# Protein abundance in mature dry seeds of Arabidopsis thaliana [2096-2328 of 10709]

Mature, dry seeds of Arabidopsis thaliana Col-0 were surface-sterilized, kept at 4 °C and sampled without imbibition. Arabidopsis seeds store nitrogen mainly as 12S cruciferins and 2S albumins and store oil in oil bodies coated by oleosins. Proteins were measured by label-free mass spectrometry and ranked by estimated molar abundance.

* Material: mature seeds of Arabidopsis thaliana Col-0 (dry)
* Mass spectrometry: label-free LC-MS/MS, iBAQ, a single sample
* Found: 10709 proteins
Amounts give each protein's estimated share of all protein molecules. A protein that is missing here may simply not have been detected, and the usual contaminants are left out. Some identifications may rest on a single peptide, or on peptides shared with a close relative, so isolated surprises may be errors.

| symbol | description | share (ppm) |
| --- | --- | --- |
| HISN8 | Histidinol dehydrogenase, chloroplastic | 33 |
| At1g26160 | 5'-deoxynucleotidase | 33 |
| PABN1 | Polyadenylate-binding protein 1 | 33 |
| RPL30B | Large ribosomal subunit protein eL30y | 33 |
| At1g24050 | At1g24050/T23E23_11 | 33 |
| NPC4 | Non-specific phospholipase C4 | 33 |
| CLPR4 | ATP-dependent Clp protease proteolytic subunit-related protein 4, chloroplastic | 33 |
| At4g13780 | Methionine--tRNA ligase, cytoplasmic | 33 |
| PSL5 | Probable glucan 1,3-alpha-glucosidase | 33 |
| GT6 | Glycosyltransferase 6 | 33 |
| LSM7 | Sm-like protein LSM7 | 33 |
| NIC2 | Nicotinamidase 2 | 33 |
| TOL1 | TOM1-like protein 1 | 33 |
| IPMS1 | 2-isopropylmalate synthase 1, chloroplastic | 33 |
| UBC30 | Ubiquitin-conjugating enzyme E2 30 | 33 |
| NUDT14 | Nudix hydrolase 14, chloroplastic | 33 |
| MT-CYB | Cytochrome b | 33 |
| DIR12 | Dirigent protein 12 | 33 |
| GER2 | Putative GDP-L-fucose synthase 2 | 33 |
| SLY1 | SEC1 family transport protein SLY1 | 33 |
| At1g21850 | Sks8 | 33 |
| AT5G08540 |  | 32 |
| CML49 | Probable calcium-binding protein CML49 | 32 |
| At1g65820 | Glutathione S-transferase 3, mitochondrial | 32 |
| At5g21060 | Homoserine dehydrogenase | 32 |
| SEC13B | Protein transport protein SEC13 homolog B | 32 |
| TPL | Protein TOPLESS | 32 |
| UGT90A1 | UDP-glycosyltransferase 90A1 | 32 |
| FER1 | Ferritin-1, chloroplastic | 32 |
| PGLP1A |  | 32 |
| NDC1 | Alternative NAD(P)H-ubiquinone oxidoreductase C1, chloroplastic/mitochondrial | 32 |
| At3g04600 | Tryptophan--tRNA ligase, cytoplasmic | 32 |
| PER50 | Peroxidase 50 | 32 |
| RCE1 | NEDD8-conjugating enzyme Ubc12 | 32 |
| TRX2 | Thioredoxin H2 | 32 |
| At5g14540 | AT5G14540 protein | 32 |
| VHA-d2 | V-type proton ATPase subunit d2 | 32 |
| At2g36835 | (thale cress) hypothetical protein | 32 |
| RPL18B | Large ribosomal subunit protein eL18y | 32 |
| ALY1 | THO complex subunit 4A | 32 |
| RTNLB4 | Reticulon-like protein B4 | 32 |
| SAM2 | S-adenosylmethionine synthase 2 | 32 |
| GID8 | Protein GID8 homolog | 32 |
| PAP10 | Purple acid phosphatase 10 | 32 |
| At1g14650 | Probable splicing factor 3A subunit 1 | 32 |
| CID11 | Polyadenylate-binding protein-interacting protein 11 | 32 |
| ETFA | Electron transfer flavoprotein subunit alpha, mitochondrial | 32 |
| ENODL17 | Early nodulin-like protein 17 | 32 |
| CENH3 | Histone H3-like centromeric protein CENH3 | 32 |
| At4g36970 | Uncharacterized protein At4g36970 | 32 |
| UGT78D1 | Flavonol-3-O-rhamnosyltransferase | 32 |
| CHMP1B | ESCRT-related protein CHMP1B | 32 |
| At3g52920 | Uncharacterized protein At3g52920 | 32 |
| RPS5B | Small ribosomal subunit protein uS7y | 32 |
| TIM8 | Mitochondrial import inner membrane translocase subunit TIM8 | 32 |
| At1g17620 | (thale cress) hypothetical protein | 32 |
| At3g14780 | Callose synthase | 32 |
| HISN2 | Histidine biosynthesis bifunctional protein hisIE, chloroplastic | 32 |
| G6PD5 | Glucose-6-phosphate 1-dehydrogenase 5, cytoplasmic | 32 |
| PXG4 | Probable peroxygenase 4 | 32 |
| PUX10 | Plant UBX domain-containing protein 10 | 32 |
| AP4M | AP-4 complex subunit mu | 32 |
| PDIL5-1 | Protein disulfide-isomerase 5-1 | 32 |
| ITPK4 | Inositol 1,3,4-trisphosphate 5/6-kinase 4 | 32 |
| PYRB | Aspartate carbamoyltransferase, chloroplastic | 32 |
| At3g23325 | Uncharacterized protein At3g23325 | 31 |
| At4g23500 | Pectin lyase-like superfamily protein | 31 |
| NAP1;3 | Nucleosome assembly protein 1;3 | 31 |
| LRX5 | Leucine-rich repeat extensin-like protein 5 | 31 |
| CFIS2 | Pre-mRNA cleavage factor Im 25 kDa subunit 2 | 31 |
| At5g53850 | Probable bifunctional methylthioribulose-1-phosphate dehydratase/enolase-phosphatase E1 | 31 |
| At5g15910 | NAD(P)-binding Rossmann-fold superfamily protein | 31 |
| At1g04970 | Putative BPI/LBP family protein At1g04970 | 31 |
| AIP1-1 | Actin-interacting protein 1-1 | 31 |
| At2g23820 | 5'-deoxynucleotidase | 31 |
| DAAT | D-amino-acid transaminase, chloroplastic | 31 |
| ISPD | 2-C-methyl-D-erythritol 4-phosphate cytidylyltransferase, chloroplastic | 31 |
| PHOS34 | Universal stress protein PHOS34 | 31 |
| GLU2 | Ferredoxin-dependent glutamate synthase 2, chloroplastic | 31 |
| UGT78D2 | Flavonol 3-O-glucosyltransferase | 31 |
| RBL2 | RHOMBOID-like protein 2 | 31 |
| RPP1C | Large ribosomal subunit protein P1y | 31 |
| At3g62820 | Pectinesterase inhibitor domain-containing protein | 31 |
| ALDH3H1 | Aldehyde dehydrogenase family 3 member H1 | 31 |
| At1g14170 | F7A19.25 protein | 31 |
| MAP2B | Methionine aminopeptidase 2B | 31 |
| PKP1 | Plastidial pyruvate kinase 1, chloroplastic | 31 |
| CPA | N-carbamoylputrescine amidase | 31 |
| RNU1 | U1 small nuclear ribonucleoprotein 70 kDa | 31 |
| PEX11C | Peroxisomal membrane protein 11C | 31 |
| PAT16 | Probable protein S-acyltransferase 16 | 31 |
| NRPB5A | DNA-directed RNA polymerases II and IV subunit 5A | 31 |
| PRP39-1 | Pre-mRNA-processing factor 39-1 | 31 |
| ABI5 | Protein ABSCISIC ACID-INSENSITIVE 5 | 31 |
| AT5G08570 |  | 31 |
| At1g11820 | Glucan endo-1,3-beta-glucosidase 1 | 31 |
| At1g07080 | At1g07080/F10K1_15 | 31 |
| UCH2 | Ubiquitin carboxyl-terminal hydrolase 2 | 31 |
| VPS26A | Vacuolar protein sorting-associated protein 26A | 31 |
| At3g16850 | Pectin lyase-like superfamily protein | 31 |
| At1g77540 | Acetyltransferase At1g77540 | 31 |
| TIF3D1 | Eukaryotic translation initiation factor 3 subunit D | 31 |
| At5g53895 | Uncharacterized protein | 31 |
| At3g47070 | Uncharacterized protein At3g47070 | 31 |
| At1g44835 | YbaK/aminoacyl-tRNA synthetase-associated domain-containing protein | 31 |
| PECT1 | Ethanolamine-phosphate cytidylyltransferase | 31 |
| BCCP2 | Biotin carboxyl carrier protein of acetyl-CoA carboxylase 2, chloroplastic | 31 |
| P4H9 | Probable prolyl 4-hydroxylase 9 | 31 |
| At2g43180 | Phosphoenolpyruvate carboxylase family protein | 30 |
| PSL4 | Glucosidase 2 subunit beta | 30 |
| SCPL29 | Serine carboxypeptidase-like 29 | 30 |
| TMN1 | Transmembrane 9 superfamily member 1 | 30 |
| GSA1 | Glutamate-1-semialdehyde 2,1-aminomutase 1, chloroplastic | 30 |
| At1g49140 | NADH dehydrogenase [ubiquinone] 1 beta subcomplex subunit 10-A | 30 |
| At4g01130 | GDSL esterase/lipase At4g01130 | 30 |
| At5g23250 | Succinate--CoA ligase [ADP-forming] subunit alpha-2, mitochondrial | 30 |
| ORP3C | Oxysterol-binding protein-related protein 3C | 30 |
| RPS12C | Small ribosomal subunit protein eS12y | 30 |
| At5g48960 | HAD-superfamily hydrolase, subfamily IG, 5'-nucleotidase | 30 |
| At5g63240 | X8 domain-containing protein | 30 |
| PPD5 | PsbP domain-containing protein 5, chloroplastic | 30 |
| At3g13845 | (thale cress) hypothetical protein | 30 |
| HIPP07 | Heavy metal-associated isoprenylated plant protein 7 | 30 |
| AOR | NADPH-dependent alkenal/one oxidoreductase, chloroplastic | 30 |
| FLA16 | Fasciclin-like arabinogalactan protein 16 | 30 |
| RPL13 | Large ribosomal subunit protein uL13c | 30 |
| At3g04150 | Putative germin-like protein subfamily 1 member 2 | 30 |
| At1g05150 | Uncharacterized TPR repeat-containing protein At1g05150 | 30 |
| PDS5C | Sister chromatid cohesion protein PDS5 homolog C | 30 |
| RPS20 | Small ribosomal subunit protein bS20c | 30 |
| CSN1 | COP9 signalosome complex subunit 1 | 30 |
| AT3G08600 |  | 30 |
| PUX1 | Plant UBX domain-containing protein 1 | 30 |
| SAR1B | Small COPII coat GTPase SAR1B | 30 |
| At3g05230 | Signal peptidase complex subunit 3A | 30 |
| AE7 | Protein AE7 | 30 |
| AGD9 | Probable ADP-ribosylation factor GTPase-activating protein AGD9 | 30 |
| At2g01220 | Uncharacterized protein At2g01220 | 30 |
| CKX1 | Cytokinin dehydrogenase 1 | 30 |
| KTI4 | Kunitz trypsin inhibitor 4 | 30 |
| HOZ | Non-canonical heme oxygenase HOZ, chloroplastic | 30 |
| IMDH2 | 3-isopropylmalate dehydrogenase 2, chloroplastic | 30 |
| PDH-E1 ALPHA | Pyruvate dehydrogenase E1 component subunit alpha-3, chloroplastic | 30 |
| VIP3 | WD repeat-containing protein VIP3 | 30 |
| PMEI12 | Pectinesterase inhibitor 12 | 30 |
| RBP47B | Polyadenylate-binding protein RBP47B | 30 |
| At5g18470 | Bulb-type lectin domain-containing protein | 30 |
| At1g31760 | DM2 domain-containing protein | 30 |
| RFC5 | Replication factor C subunit 5 | 30 |
| USP | UDP-sugar pyrophosphorylase | 30 |
| NAT3 | Nucleobase-ascorbate transporter 3 | 29 |
| At3g07470 | DUF538 family protein | 29 |
| PGRL1A | PGR5-like protein 1A, chloroplastic | 29 |
| ALDH10A9 | Aminoaldehyde dehydrogenase ALDH10A9, peroxisomal | 29 |
| At1g29980 | Uncharacterized protein T1P2.9 | 29 |
| At5g11900 | Translation machinery-associated protein 22 | 29 |
| At5g06830 | CDK5RAP3 protein homolog | 29 |
| ycf4 | Photosystem I assembly protein Ycf4 | 29 |
| CYT1 | Mannose-1-phosphate guanylyltransferase 1 | 29 |
| At3g05500 | REF/SRPP-like protein At3g05500 | 29 |
| CYP89A9 | Cytochrome P450 89A9 | 29 |
| APT1 | Adenine phosphoribosyltransferase 1, chloroplastic | 29 |
| GLPK | Glycerol kinase | 29 |
| RPS9 | Small ribosomal subunit protein uS9c | 29 |
| At2g36885 | Expressed protein | 29 |
| At1g78850 | EP1-like glycoprotein 3 | 29 |
| At5g14550 | (thale cress) hypothetical protein | 29 |
| At3g05070 | At3g05070 | 29 |
| At2g40600 | Appr-1-p processing enzyme family protein | 29 |
| PYRD | Dihydroorotate dehydrogenase (quinone), mitochondrial | 29 |
| RNS2 | Ribonuclease 2 | 29 |
| At4g00090 | AT4g00090/F6N15_8 | 29 |
| GASA14 | Gibberellin-regulated protein 14 | 29 |
| ISPH | 4-hydroxy-3-methylbut-2-enyl diphosphate reductase, chloroplastic | 29 |
| At4g23760 | CHCH domain-containing protein | 29 |
| At5g13200 | GEM-like protein 5 | 29 |
| At2g25670 | (thale cress) hypothetical protein | 29 |
| ECR1 | NEDD8-activating enzyme E1 catalytic subunit | 29 |
| At1g12230 | transaldolase | 29 |
| RS41 | Serine/arginine-rich splicing factor RS41 | 29 |
| At1g28540 | (thale cress) hypothetical protein | 29 |
| JAL34 | Jacalin-related lectin 34 | 29 |
| At2g03505 | At2g03505 | 28 |
| UGT74D1 | UDP-glycosyltransferase 74D1 | 28 |
| PATL1 | Patellin-1 | 28 |
| At3g53180 | Nodulin / glutamate-ammonia ligase-like protein | 28 |
| MTX1 | Mitochondrial outer membrane import complex protein METAXIN | 28 |
| AT4G14420 |  | 28 |
| FAAH | Fatty acid amide hydrolase | 28 |
| RBSK | Ribokinase | 28 |
| At2g10940 | At2g10940/F15K19.1 | 28 |
| EMB1187 | Probable ethanolamine kinase | 28 |
| At4g35905 | Protein preY, mitochondrial | 28 |
| UXS2 | UDP-glucuronic acid decarboxylase 2 | 28 |
| At1g52600 | Signal peptidase complex catalytic subunit SEC11 | 28 |
| PTEN2A | Phosphatidylinositol 3,4,5-trisphosphate 3-phosphatase and protein-tyrosine-phosphatase PTEN2A | 28 |
| At5g01010 | Uncharacterized protein At5g01010 | 28 |
| DMP1 | Protein DMP1 | 28 |
| PGIP2 | Polygalacturonase inhibitor 2 | 28 |
| PES1 | Phytyl ester synthase 1, chloroplastic | 28 |
| ATPC1 | ATP synthase gamma chain 1, chloroplastic | 28 |
| FIP37 | FKBP12-interacting protein of 37 kDa | 28 |
| XDH1 | Xanthine dehydrogenase 1 | 28 |
| HGL1 |  | 28 |
| GLDP2 | Glycine dehydrogenase (decarboxylating) 2, mitochondrial | 28 |
| NPF7.2 | Protein NRT1/ PTR FAMILY 7.2 | 28 |
| At2g44640 | Expressed protein | 28 |
| At1g78780 | Pathogenesis-related family protein | 28 |
| At1g66130 | NAD(P)-binding Rossmann-fold superfamily protein | 28 |
| At4g01985 | Transmembrane protein | 28 |
| At2g01630 | Glucan endo-1,3-beta-glucosidase 3 | 28 |
| HOP1 | Hsp70-Hsp90 organizing protein 1 | 28 |
| CYP76C7 |  | 27 |
| GET3D | ATPase GET3D, chloroplastic | 27 |
| HISN5A | Imidazoleglycerol-phosphate dehydratase 1, chloroplastic | 27 |
| BGLU31 | Beta-glucosidase 31 | 27 |
| LAC5 | Laccase-5 | 27 |
| CSN7 | COP9 signalosome complex subunit 7 | 27 |
| DEX1 | Protein DEFECTIVE IN EXINE FORMATION 1 | 27 |
| AT2G04280 |  | 27 |
| BFRUCT3 | Acid beta-fructofuranosidase 3, vacuolar | 27 |
| EDS1B | Protein EDS1B | 27 |
| FT | Protein FLOWERING LOCUS T | 27 |
| MSSP2 | Monosaccharide-sensing protein 2 | 27 |
| PER42 | Peroxidase 42 | 27 |
| At3g02220 | Small acidic-like protein | 27 |
| BCAT6 | Branched-chain-amino-acid aminotransferase 6 | 27 |
| DCP5 | Protein decapping 5 | 27 |
| AT5G11720 |  | 27 |
| ALB4 | ALBINO3-like protein 1, chloroplastic | 27 |
| TGD2 | Protein TRIGALACTOSYLDIACYLGLYCEROL 2, chloroplastic | 27 |
| IGPS | Indole-3-glycerol phosphate synthase, chloroplastic | 27 |
| At1g23100 | Protein groES | 27 |